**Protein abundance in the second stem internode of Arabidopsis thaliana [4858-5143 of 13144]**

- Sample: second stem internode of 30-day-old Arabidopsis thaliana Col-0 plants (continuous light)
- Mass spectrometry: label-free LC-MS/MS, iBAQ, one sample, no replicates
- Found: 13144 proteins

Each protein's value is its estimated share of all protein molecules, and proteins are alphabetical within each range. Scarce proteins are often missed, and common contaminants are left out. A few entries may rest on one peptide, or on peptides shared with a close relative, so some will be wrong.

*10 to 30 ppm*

| symbol | description |
| --- | --- |
| 5MMP | Metalloendoproteinase 5-MMP |
| AAA1 | Katanin p60 ATPase-containing subunit A1 |
| AAAS | Aladin |
| AATP2 | ADP,ATP carrier protein 2, chloroplastic |
| ABC1K7 | Protein ACTIVITY OF BC1 COMPLEX KINASE 7, chloroplastic |
| ABC1K8 | Protein ACTIVITY OF BC1 COMPLEX KINASE 8, chloroplastic |
| ABCI20 | ABC transporter I family member 20 |
| ACD11 | Accelerated cell death 11 |
| ACL5 | Thermospermine synthase ACAULIS5 |
| AGD12 | ADP-ribosylation factor GTPase-activating protein AGD12 |
| AGD14 | Probable ADP-ribosylation factor GTPase-activating protein AGD14 |
| AGO2 | Protein argonaute 2 |
| AHP3 | Histidine-containing phosphotransfer protein 3 |
| AIG2LD | AIG2-like protein D |
| AK1 | Aspartokinase 1, chloroplastic |
| APUM5 | Pumilio homolog 5 |
| At1g02020 | Nitroreductase family protein |
| At1g03280 | TFIIE-alpha 1 |
| At1g04970 | Putative BPI/LBP family protein At1g04970 |
| At1g07450 | Tropinone reductase homolog At1g07450 |
| At1g15060 | Alpha/beta hydrolase family protein |
| At1g15200 | Pinin/SDK/MemA protein domain-containing protein |
| At1g16520 | (thale cress) hypothetical protein |
| At1g21090 | (thale cress) hypothetical protein |
| At1g22800 | Putative methyltransferase At1g22800, mitochondrial |
| At1g25375 | Metallo-hydrolase/oxidoreductase superfamily protein |
| AT1G25570 |  |
| At1g26740 | Large ribosomal subunit protein bL32m |
| At1g29980 | Uncharacterized protein T1P2.9 |
| At1g35220 | FAM91 carboxy-terminus protein |
| AT1G42470 |  |
| At1g43860 | At1g43860 |
| At1g51730 | Ubiquitin-conjugating enzyme family protein |
| At1g52320 | Kinesin-like protein |
| At1g52540 | non-specific serine/threonine protein kinase |
| At1g53400 | AT1G53400 protein |
| At1g53430 | Probable LRR receptor-like serine/threonine-protein kinase At1g53430 |
| At1g53645 | Uncharacterized protein At1g53645 |
| At1g55265 | Uncharacterized protein |
| At1g60000 | AT1G60000 protein |
| At1g64680 | At1g64680 |
| At1g73650 | Steroid 5-alpha reductase C-terminal domain-containing protein |
| At1g76870 | (thale cress) hypothetical protein |
| At1g80930 | At1g80930/F23A5_23 |
| At2g01410 | NHL domain-containing protein |
| At2g04900 | Transmembrane protein 256 homolog |
| AT2G17930 |  |
| At2g20330 | At2g20330/F11A3.12 |
| At2g23940 | Transmembrane protein |
| At2g24440 | (thale cress) hypothetical protein |
| At2g30105 | LRR repeats and ubiquitin-like domain-containing protein At2g30105 |
| At2g31725 | (thale cress) hypothetical protein |
| At2g33600 | CRL2 |
| At2g34930 | Disease resistance family protein / LRR family protein |
| At2g37230 | Large ribosomal subunit protein mL102 (rPPR5) |
| At2g37400 | Uncharacterized protein |
| At2g38580 | Mitochondrial ATP synthase D chain-related protein |
| At2g40980 | At2g40980 |
| At2g43180 | Phosphoenolpyruvate carboxylase family protein |
| At2g43630 | Nucleusenvelope protein |
| At3g01560 | Proline-rich receptor-like kinase, putative (DUF1421) |
| At3g05625 | At3g05625 |
| At3g09860 | Uncharacterized protein |
| AT3G11450 |  |
| At3g11560 | Uncharacterized protein At3g11560 |
| At3g14220 | GDSL esterase/lipase At3g14220 |
| At3g15180 | ARM repeat superfamily protein |
| At3g15810 | Protein LURP-one-related 12 |
| At3g18430 | Calcineurin b subunit (Protein phosphatase 2b regulatory subunit)-like protein |
| At3g19508 | LYR motif-containing protein At3g19508 |
| At3g20920 | Translocation protein SEC62 |
| AT3G26780 |  |
| At3g26960 | Pollen Ole e 1 allergen and extensin family protein |
| At3g27230 | At3g27230 |
| At3g29635 | Anthocyanin acyltransferase-like protein |
| AT3G46930 |  |
| At3g51510 | (thale cress) hypothetical protein |
| At3g53390 | Transducin/WD40 repeat-like superfamily protein |
| At3g56060 | Glucose-methanol-choline oxidoreductase N-terminal domain-containing protein |
| At3g56820 | AT3g56820/T8M16_150 |
| At3g61080 | Protein-ribulosamine 3-kinase, chloroplastic |
| At3g61210 | (thale cress) hypothetical protein |
| At4g01040 | Chitinase domain-containing protein 1 |
| At4g01870 | TolB protein-like protein |
| At4g08280 | Glutaredoxin-like protein |
| At4g09750 | NAD(P)-binding Rossmann-fold superfamily protein |
| At4g10100 | Molybdopterin synthase sulfur carrier subunit |
| At4g10330 | (thale cress) hypothetical protein |
| AT4G15020 |  |
| At4g16710 | (thale cress) hypothetical protein |
| At4g16770 | AT4G16770 protein |
| At4g17470 | Alpha/beta-Hydrolases superfamily protein |
| At4g22300 | Probable carboxylesterase SOBER1-like |
| At4g24270 | RRM domain-containing protein |
| At4g27595 | WEB family protein At4g27595, chloroplastic |
| At4g30600 | AT4g30600/F17I23_60 |
| AT4G30720 |  |
| At4g31860 | Probable protein phosphatase 2C 60 |
| At4g32680 | Transmembrane protein |
| At4g32960 | BRISC and BRCA1-A complex member 1 |
| At4g33400 | Dem-like protein |
| At4g35500 | non-specific serine/threonine protein kinase |
| At4g35905 | Protein preY, mitochondrial |
| At4g38420 | AT4G38420 protein |
| At5g01610 | Uncharacterized protein At5g01610 |
| At5g04440 | (thale cress) hypothetical protein |
| At5g04600 | (thale cress) hypothetical protein |
| At5g06110 | Cell division related protein-like |
| At5g10830 | (thale cress) hypothetical protein |
| At5g11500 | NFACT RNA-binding domain-containing protein |
| At5g11960 | Probable magnesium transporter NIPA9 |
| At5g12410 | THUMP domain-containing protein |
| At5g14350 | Pentatricopeptide repeat (PPR) superfamily protein |
| AT5G17910 |  |
| At5g19150 | ATP-dependent (S)-NAD(P)H-hydrate dehydratase |
| At5g19630 | Alpha/beta-Hydrolases superfamily protein |
| At5g22120 | Uncharacterized protein At5g22120 |
| At5g24840 | tRNA (guanine-N(7)-)-methyltransferase |
| At5g24940 | Probable protein phosphatase 2C 71 |
| At5g36290 | GDT1-like protein 3 |
| AT5G42150 |  |
| At5g46620 | (thale cress) hypothetical protein |
| At5g47570 | NADH dehydrogenase [ubiquinone] 1 beta subcomplex subunit 8, mitochondrial |
| At5g48800 | BTB/POZ domain-containing protein At5g48800 |
| At5g53180 | Polypyrimidine tract-binding protein homolog 2 |
| At5g55860 | WEB family protein At5g55860 |
| At5g56900 | Zinc finger CCCH domain-containing protein 64 |
| At5g57120 | Srp40 C-terminal domain-containing protein |
| At5g57170 | L-dopachrome isomerase |
| At5g58300 | Probable inactive receptor kinase At5g58300 |
| At5g64500 | Probable sphingolipid transporter spinster homolog 2 |
| At5g65910 | BSD domain-containing protein |
| At5g66290 | BLOC-1-related complex subunit 5 |
| ATARLB1 |  |
| ATJ13 | Chaperone protein dnaJ 13 |
| ATTI1 | Defensin-like protein 195 |
| ATXR2 | Histone-lysine N-methyltransferase ATXR2 |
| B''ALPHA | Serine/threonine protein phosphatase 2A regulatory subunit B''alpha |
| B''DELTA | Probable serine/threonine protein phosphatase 2A regulatory subunit B''delta |
| B3GALT12 | Probable beta-1,3-galactosyltransferase 12 |
| BAG1 | BAG family molecular chaperone regulator 8, chloroplastic |
| BBD1 | Bifunctional nuclease 1 |
| BCDH BETA1 | 2-oxoisovalerate dehydrogenase subunit beta 1, mitochondrial |
| C/VIF1 | Cell wall / vacuolar inhibitor of fructosidase 1 |
| CALS12 | Callose synthase 12 |
| CALS2 | Callose synthase 2 |
| CAMTA5 | Calmodulin-binding transcription activator 5 |
| CBP20 | Nuclear cap-binding protein subunit 2 |
| CBP60C | Calmodulin-binding protein 60 C |
| CCaP3 | Cytosolic calcium-binding protein 3 |
| CGR3 | Probable pectin methylesterase CGR3 |
| CHI | Endochitinase CHI |
| CIPK23 | CBL-interacting serine/threonine-protein kinase 23 |
| CM1 | Chorismate mutase 1, chloroplastic |
| CML12 | Calmodulin-like protein 12 |
| COAE | Dephospho-CoA kinase |
| COX19-2 |  |
| CPK12 | Calcium-dependent protein kinase 12 |
| CpNIFS3 | Probable L-cysteine desulfhydrase, chloroplastic |
| CRY1 | Cryptochrome-1 |
| CUL4 | Cullin-4 |
| CXE20 | Carboxylesterase 20 |
| CYTC-2 | Cytochrome c-2 |
| DAD1 | Dolichyl-diphosphooligosaccharide--protein glycosyltransferase subunit DAD1 |
| DDL | FHA domain-containing protein DDL |
| DGK7 | Diacylglycerol kinase 7 |
| DHAPRD | Glycerol-3-phosphate dehydrogenase [NAD(+)] 1, chloroplastic |
| EGC2 | EG45-like domain containing protein 2 |
| EMB260 |  |
| EMB2756 |  |
| EXLA3 | Expansin-like A3 |
| FD2 | Ferredoxin-2, chloroplastic |
| FHA2 | FHA domain-containing protein FHA2 |
| FKBP42 | Peptidyl-prolyl cis-trans isomerase FKBP42 |
| FOLB1 | Dihydroneopterin aldolase 1 |
| FPP3 | Filament-like plant protein 3 |
| FT | Protein FLOWERING LOCUS T |
| FTIP3 | FT-interacting protein 3 |
| FTSHI1 | Probable inactive ATP-dependent zinc metalloprotease FTSHI 1, chloroplastic |
| FTSHI5 | Probable inactive ATP-dependent zinc metalloprotease FTSHI 5, chloroplastic |
| FUT12 | Putative fucosyltransferase-like protein |
| FY | Flowering time control protein FY |
| GALT6 | Hydroxyproline O-galactosyltransferase GALT6 |
| GPA1 | Guanine nucleotide-binding protein alpha-1 subunit |
| GPT |  |
| HINT4 | Bifunctional adenosine 5'-phosphosulfate phosphorylase/adenylylsulfatase HINT4 |
| HOS15 | WD40 repeat-containing protein HOS15 |
| HSP90-1 | Heat shock protein 90-1 |
| HTH | Protein HOTHEAD |
| HY2 | Phytochromobilin:ferredoxin oxidoreductase, chloroplastic |
| ICP55 | Intermediate cleaving peptidase 55, mitochondrial |
| KAS | 3-oxoacyl-[acyl-carrier-protein] synthase, mitochondrial |
| LARP1A | La-related protein 1A |
| LCAT1 | Lecithin-cholesterol acyltransferase-like 1 |
| LPA1 | Protein LOW PSII ACCUMULATION 1, chloroplastic |
| LPEAT1 | Lysophospholipid acyltransferase LPEAT1 |
| LPPE1 | Lipid phosphate phosphatase epsilon 1, chloroplastic |
| LUT2 | Lycopene epsilon cyclase, chloroplastic |
| MAPR4 | Membrane-associated progesterone-binding protein 4 |
| MDC12.19 | Protein GET4 |
| MED4 | Mediator of RNA polymerase II transcription subunit 4 |
| MIRO2 | Mitochondrial Rho GTPase 2 |
| MLO1 | MLO-like protein 1 |
| MOS4 | Pre-mRNA-splicing factor SPF27 homolog |
| MPK7 | Mitogen-activated protein kinase 7 |
| MTP12 | Metal tolerance protein 12 |
| MUB1 | Membrane-anchored ubiquitin-fold protein 1 |
| MURE | UDP-N-acetylmuramoyl-L-alanyl-D-glutamate--2,6-diaminopimelate ligase MurE homolog, chloroplastic |
| NAPRT2 | Nicotinate phosphoribosyltransferase 2 |
| NCER1 | Neutral ceramidase 1 |
| NDT2 | Nicotinamide adenine dinucleotide transporter 2, mitochondrial |
| NDX1 | Protein NEOXANTHIN-DEFICIENT 1 |
| NF-YC11 |  |
| NIFU2 | NifU-like protein 2, chloroplastic |
| NOP5-1 | Probable nucleolar protein 5-1 |
| NPSN11 | Novel plant SNARE 11 |
| NSN1 | Guanine nucleotide-binding protein-like NSN1 |
| NTMC2T6.1 | C2 domain-containing protein At1g53590 |
| NUDT15 | Nudix hydrolase 15, mitochondrial |
| NUDT26 | Nudix hydrolase 26, chloroplastic |
| OFUT36 | O-fucosyltransferase 36 |
| OMA1 | Mitochondrial metalloendopeptidase OMA1 |
| OMR1 | Threonine dehydratase biosynthetic, chloroplastic |
| OSCA1 | Hyperosmolality-gated Ca2+ permeable channel 1.1 |
| OSCA1.2 | Hyperosmolality-gated Ca2+ permeable channel 1.2 |
| P4H3 | Probable prolyl 4-hydroxylase 3 |
| PAE9 | Pectin acetylesterase 9 |
| PAI2 | N-(5'-phosphoribosyl)anthranilate isomerase 2, chloroplastic |
| PAT13 | Probable protein S-acyltransferase 13 |
| PFD3 | Prefoldin subunit 3 |
| PLP3B | Thioredoxin domain-containing protein PLP3B |
| PLR3 | Probable pinoresinol-lariciresinol reductase 3 |
| PNG1 | Peptide-N(4)-(N-acetyl-beta-glucosaminyl)asparagine amidase |
| POSF21 | Probable transcription factor PosF21 |
| PP2A5 | Serine/threonine-protein phosphatase PP2A-5 catalytic subunit |
| PSA3 | Photosystem I assembly factor PSA3, chloroplastic |
| PUX7 | Plant UBX domain-containing protein 7 |
| RABA6A | Ras-related protein RABA6a |
| RANBPM | Ran-binding protein M homolog |
| RAP74 | Transcription initiation factor IIF subunit alpha |
| RBP47A | Polyadenylate-binding protein RBP47A |
| REP | Rab escort protein 1 |
| RFS5 | Probable galactinol--sucrose galactosyltransferase 5 |
| RH12 | DEAD-box ATP-dependent RNA helicase 12 |
| RH40 | DEAD-box ATP-dependent RNA helicase 40 |
| RLF | Cytochrome b5 domain-containing protein RLF |
| RPL3B | Large ribosomal subunit protein uL3m |
| RPN2B | 26S proteasome non-ATPase regulatory subunit 1 homolog B |
| rpoB | DNA-directed RNA polymerase subunit beta |
| rpoC2 | DNA-directed RNA polymerase subunit beta'' |
| RSZ22A | Serine/arginine-rich splicing factor RSZ22A |
| RTNLB8 | Reticulon-like protein B8 |
| SAC8 | Phosphoinositide phosphatase SAC8 |
| SAE1B-2 |  |
| SAP2 | Zinc finger A20 and AN1 domain-containing stress-associated protein 2 |
| SKL2 | Probable inactive shikimate kinase like 2, chloroplastic |
| SLP2 | Shewanella-like protein phosphatase 2 |
| SMC1 | Structural maintenance of chromosomes protein 1 |
| SOT11 | Cytosolic sulfotransferase 11 |
| SPPL3 | Signal peptide peptidase-like 3 |
| SRF7 | Protein STRUBBELIG-RECEPTOR FAMILY 7 |
| STY13 | Serine/threonine-protein kinase STY13 |
| SUN2 | SUN domain-containing protein 2 |
| SWEET17 | Bidirectional sugar transporter SWEET17 |
| SWO1 | Protein SWOLLEN 1 |
| TFCC | Tubulin-folding cofactor C |
| TFCE | Tubulin-folding cofactor E |
| TGA6 | Transcription factor TGA6 |
| THY-1 | Bifunctional dihydrofolate reductase-thymidylate synthase 1 |
| TOPP8 | Serine/threonine-protein phosphatase PP1 isozyme 8 |
| TOR1 | Microtubule-associated protein TORTIFOLIA1 |
| TPS6 | Alpha,alpha-trehalose-phosphate synthase [UDP-forming] 6 |
| TSBtype2 |  |
| UBC16 | Probable ubiquitin-conjugating enzyme E2 16 |
| UBC3 | Ubiquitin-conjugating enzyme E2 3 |
| UBL5 | Ubiquitin-like protein 5 |
| UBP1A | Oligouridylate-binding protein 1A |
| UBP3 | Ubiquitin carboxyl-terminal hydrolase 3 |
| UGT80B1 | Sterol 3-beta-glucosyltransferase UGT80B1 |
| UPL3 | E3 ubiquitin-protein ligase UPL3 |
| VHA-d1 | V-type proton ATPase subunit d1 |
| VQ22 | VQ motif-containing protein 22 |
| WDR5A | COMPASS-like H3K4 histone methylase component WDR5A |
| WIT1 | WPP domain-interacting tail-anchored protein 1 |
| XTH11 | Probable xyloglucan endotransglucosylase/hydrolase protein 11 |
| ZFWD2 | Zinc finger CCCH domain-containing protein 63 |